**Glucosamine 6-phosphate**

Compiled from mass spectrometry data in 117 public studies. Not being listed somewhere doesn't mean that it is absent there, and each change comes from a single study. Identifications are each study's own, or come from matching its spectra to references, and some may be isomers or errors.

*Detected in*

- liver (Mus musculus): 12 studies
- cultured cells (Escherichia coli): 3 studies
- bone marrow-derived dendritic cells (Mus musculus): 3 studies
- cultured cells (Klebsiella pneumoniae): 2 studies
- colon (Mus musculus): 2 studies
- bone marrow-derived macrophages (Mus musculus): 2 studies
- salivary gland (Aedes aegypti): 1 study
- embryo (Anopheles gambiae): 1 study
- cell suspension culture (Arabidopsis thaliana): 1 study
- mycelium (Aspergillus fumigatus): 1 study
- polyp (Aurelia coerulea): 1 study
- polyp (Aurelia coerulea with Bacillus paramycoides): 1 study
- fruiting body (Auricularia heimuer): 1 study
- whole larva (Bombyx mori): 1 study
- liver (Bos grunniens): 1 study
- mesophyll cells (Brassica napus): 1 study
- cultured cells (Candida glabrata): 1 study
- rumen fluid (Capra hircus): 1 study
- uterus (Capra hircus): 1 study
- antler tip mesenchyme (Cervus nippon): 1 study
- oocytes (Crassostrea gigas): 1 study
- intestine (Danio rerio): 1 study
- carcass (Drosophila melanogaster): 1 study
- whole body (Drosophila melanogaster): 1 study
- liver (Eleutheronema tetradactylum): 1 study
- root (Fragaria x ananassa): 1 study
- feces (Gallus gallus): 1 study
- cultured cells (Gephyrocapsa oceanica): 1 study
- liver (Homo sapiens): 1 study
- saliva (Homo sapiens): 1 study
- HCCLM3 cells (Homo sapiens): 1 study
- NCI-H28 cells (Homo sapiens): 1 study
- vaginal secretion (Homo sapiens): 1 study
- vagina (Homo sapiens): 1 study
- HCT116 cells (Homo sapiens): 1 study
- Huh7 cells (Homo sapiens): 1 study
- H1792 cells (Homo sapiens): 1 study
- HK-2 cells (Homo sapiens): 1 study
- AGS cells (Homo sapiens): 1 study
- pluripotent stem cells (Homo sapiens): 1 study
- definitive endoderm (Homo sapiens): 1 study
- HEK293T cells (Homo sapiens): 1 study
- patient-derived xenograft tumor (Homo sapiens with Mus musculus): 1 study
- breast tumor (Homo sapiens): 1 study
- leukocytes (Homo sapiens): 1 study
- MIA PaCa-2 cells (Homo sapiens): 1 study
- SCC13 cells (Homo sapiens): 1 study
- activated T cells (Homo sapiens): 1 study
- glioblastoma xenograft (Homo sapiens with Mus musculus): 1 study
- regulatory T cells (Homo sapiens): 1 study
- ascending aorta (Homo sapiens): 1 study
- colorectum (Homo sapiens): 1 study
- Panc 10.05 cells (Homo sapiens): 1 study
- intestinal contents (Larimichthys crocea): 1 study
- anterior insular cortex (Macaca fascicularis): 1 study
- parietal cortex (Macaca fascicularis): 1 study
- primary visual cortex (Macaca fascicularis): 1 study
- colon (Macaca fascicularis): 1 study
- cultured cells (Microcystis aeruginosa): 1 study
- glioblastoma (Mus musculus): 1 study
- sperm (Mus musculus): 1 study
- colon contents (Mus musculus): 1 study
- heart left ventricle (Mus musculus): 1 study
- jejunum (Mus musculus): 1 study
- 4T1 tumor (Mus musculus): 1 study
- MSIE cells (Mus musculus): 1 study
- gastrocnemius muscle (Mus musculus): 1 study
- colorectal tumor (Mus musculus): 1 study
- J2 macrophages (Mus musculus): 1 study
- J2 macrophages (Mus musculus with Cowpox virus): 1 study
- intestinal contents (Mus musculus): 1 study
- intestinal contents (Mus musculus with Escherichia coli): 1 study
- NIH-3T3 cells (Mus musculus): 1 study
- small intestinal content (Mus musculus): 1 study
- feces (Mus musculus): 1 study
- placenta (Mus musculus): 1 study
- quadriceps muscle (Mus musculus): 1 study
- macrophages (Mus musculus): 1 study
- striatum (Mus musculus): 1 study
- hippocampus (Mus musculus): 1 study
- heart (Mus musculus): 1 study
- bone marrow stromal cells (Mus musculus): 1 study
- bone marrow monocytes (Mus musculus): 1 study
- brain (Mus musculus): 1 study
- cultured cells (Mycobacterium tuberculosis): 1 study
- abdominal aorta (Oryctolagus cuniculus): 1 study
- longissimus dorsi muscle (Ovis aries): 1 study
- mycelium (Penicillium italicum): 1 study
- cultured cells (Pseudomonas aeruginosa): 1 study
- cultured cells (Pseudomonas umsongensis): 1 study
- cecal content (Rattus norvegicus): 1 study
- INS-1 cells (Rattus norvegicus): 1 study
- liver (Rattus norvegicus): 1 study
- NRK-49F cells (Rattus norvegicus): 1 study
- cultured cells (Staphylococcus aureus): 1 study
- cultured cells (Streptococcus pneumoniae): 1 study
- heart (Sus scrofa): 1 study
- IPEC-J2 cells (Sus scrofa with Porcine epidemic diarrhea virus): 1 study
- IPEC-J2 cells (Sus scrofa with Rotavirus A with Porcine epidemic diarrhea virus): 1 study
- feces (Taeniopygia guttata): 1 study
- fruiting body (Tremella fuciformis): 1 study
- bloodstream form (Trypanosoma brucei): 1 study
- mycelium (Verticillium dahliae): 1 study
- seawater (microbial community): 1 study

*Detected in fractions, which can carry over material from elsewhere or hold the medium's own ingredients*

- cultured cells, culture medium (Aspergillus fumigatus): 1 study
- seawater, dissolved metabolites (Gorgonia ventalina): 1 study
- cultured cells, culture medium (Limosilactobacillus fermentum): 1 study
- cultured cells, culture medium (Micromonas pusilla): 1 study
- proximal colon, mucus (Mus musculus): 1 study
- mid colon, mucus (Mus musculus): 1 study
- distal colon, mucus (Mus musculus): 1 study
- seawater, dissolved metabolites (Porites astreoides): 1 study
- seawater, dissolved metabolites (Pseudodiploria strigosa): 1 study
- seawater, dissolved metabolites (Ramicrusta textilis): 1 study
- seawater, dissolved metabolites (Siderastrea siderea): 1 study
- cultured cells, culture medium (Streptomyces sp. HU2014): 1 study
- deep seawater, dissolved organic matter (microbial community): 1 study

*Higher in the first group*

- bone marrow-derived macrophages from male C57BL/6 mice, differentiated with L929-conditioned medium | LPS (6 h) vs none, both IFN-γ-primed | 1.6-fold (n=4)
- bone marrow-derived macrophages from male C57BL/6 mice, differentiated with L929-conditioned medium | IFN-γ priming vs none, both LPS-stimulated | 1.5-fold (n=4)
- enterotoxigenic Escherichia coli (ETEC) cells grown 18 h in LB medium | phage-resistant mutant WRP vs wild type | 2100000-fold (n=6)
- Candida glabrata cells cultured in DMEM for 3 h | 1 mM L-asparagine vs unsupplemented, both ASN2 deletion | 1.9-fold (n=6)
- LB broth culture supernatant for Sphingomonas paucimobilis | Sphingomonas paucimobilis-conditioned vs uninoculated LB medium | 2.4-fold (n=3)
- embryos laid by blood-fed Anopheles gambiae females | maternal AgTL2 knockdown vs dsGFP control, embryos at 36-38 h after laying | 3.1-fold (n=3)
- embryos laid by blood-fed Anopheles gambiae females | 22-24 h vs 4-6 h after laying, dsGFP control embryos | 10-fold (n=3)
- embryos laid by blood-fed Anopheles gambiae females | 36-38 h vs 4-6 h after laying, dsGFP control embryos | 4.4-fold (n=3)
- liver of C57BL/6 mice | postnatal day 56 vs postnatal day 21, vehicle-treated | 4.6-fold (n=6)
- bodies (thorax and abdomen) of adult male Drosophila melanogaster (w1118CS) | refed with glucose (1 h) vs fasted, on control diet | 2.4-fold (n=5)
- bodies (thorax and abdomen) of adult male Drosophila melanogaster (w1118CS) | high sugar diet (7 days) vs control diet, both fasted | 2.6-fold (n=5)

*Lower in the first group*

- cultured bloodstream-form Trypanosoma brucei Lister 427 cells | acoziborole vs untreated, wild-type cells | 1.6-fold (n=4)
- colorectal tumours of AOM/DSS-treated female C57BL/6J mice | Peptostreptococcus stomatis vs no bacterial intervention | 1.8-fold (n=3)
- colorectal tumours of AOM/DSS-treated female C57BL/6J mice | Faecalibacterium prausnitzii plus Peptostreptococcus stomatis vs no bacterial intervention | 1.6-fold (n=3)
- Candida glabrata cells cultured in DMEM for 3 h | ASN2 deletion vs wild type | 1.6-fold (n=6)
- cultured cells of the coccolithophore Gephyrocapsa oceanica RCC1303 | phosphorus stress vs nutrient replete | 61-fold (n=3)
- cells of Klebsiella pneumoniae clinical isolate KPC2 vs cells of Klebsiella pneumoniae clinical isolate AJ218 | strain KPC2 vs strain AJ218, both in RPMI 1640 medium | 3.1-fold (n=6)
- Streptococcus pneumoniae D39 cells grown in chemically defined medium | zinc stress vs untreated | 2.1-fold (n=6)
- Streptococcus pneumoniae D39 cells grown in chemically defined medium | spxB mutant vs wild type | 61-fold (n=6)
- Streptococcus pneumoniae D39 cells grown in chemically defined medium | spxB lctO double mutant vs wild type | 42-fold (n=6)
- definitive endoderm cells differentiated from human pluripotent stem cells vs human pluripotent stem cells | definitive endoderm vs pluripotent stem cells, wild type | 2.2-fold (n=8)
- feces of gnotobiotic C57BL/6J mice | bacterial colonization vs germ-free, at 9 weeks | 10-fold (n=4)
- feces of gnotobiotic C57BL/6J mice | bacteria plus yeast colonization vs germ-free, at 9 weeks | 8.8-fold (n=4)
- feces of gnotobiotic C57BL/6J mice | bacteria plus yeasts vs yeasts alone, at 4 weeks | 4.9-fold (n=3)
- liver of young male C57BL/6J mice | 30% cellulose fiber diet vs regular diet | 1.9-fold (n=5)